## Summer heat stress and rumen fluid metabolites in lactating Holstein cows

Lactating Holstein cows in their second lactation were sampled for rumen fluid in August under heat stress (mean temperature–humidity index about 81) and in April under normal conditions (about 51). Diet and housing did not differ between periods. Samples were analysed by untargeted reverse-phase LC-MS in negative ion mode. Equol is an isoflavone metabolite that rumen microbes make from daidzein in legume forages.

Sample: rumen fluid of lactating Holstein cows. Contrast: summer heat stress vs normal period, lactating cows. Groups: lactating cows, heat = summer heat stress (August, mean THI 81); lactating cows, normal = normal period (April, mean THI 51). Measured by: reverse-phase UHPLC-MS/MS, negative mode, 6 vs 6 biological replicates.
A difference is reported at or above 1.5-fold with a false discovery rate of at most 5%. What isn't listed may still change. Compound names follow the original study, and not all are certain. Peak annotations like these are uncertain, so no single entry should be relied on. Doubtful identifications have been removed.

Of 72 compounds compared, 2 were higher and 2 lower in “lactating cows, heat” than in “lactating cows, normal”.

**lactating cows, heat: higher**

| Metabolite | Factor |
| --- | --- |
| Equol | 2.3-fold |
| Glutamine | 2.2-fold |

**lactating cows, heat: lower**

| Compound | Factor |
| --- | --- |
| FA 17:1 | 2.6-fold |
| FA 13:0 | 2.1-fold |

Few metabolites pass the significance test in these cows. Equol and glutamine are higher in summer, while the fatty acids FA 17:1 and FA 13:0 are lower. Season is tied to sampling date, so influences other than heat load cannot be excluded.